Title: LPS 22:5

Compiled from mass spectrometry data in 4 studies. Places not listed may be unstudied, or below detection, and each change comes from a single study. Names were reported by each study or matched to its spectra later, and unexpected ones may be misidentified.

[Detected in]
• uterus (Capra hircus): 1 study
• breast cancer cell lines (Homo sapiens): 1 study
• hippocampus (Mus musculus): 1 study
• heart (Mus musculus): 1 study